**Deoxyribose**

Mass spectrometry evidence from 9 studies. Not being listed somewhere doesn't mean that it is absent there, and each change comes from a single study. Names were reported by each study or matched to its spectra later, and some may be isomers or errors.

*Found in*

feces (Homo sapiens); 2 studies
feces (Mus musculus); 2 studies
cecal contents (Gallus gallus); 1 study
jejunal contents (Gallus gallus); 1 study
colon (Macaca fascicularis); 1 study
blood serum (Mus musculus); 1 study
feces (Trachemys scripta elegans); 1 study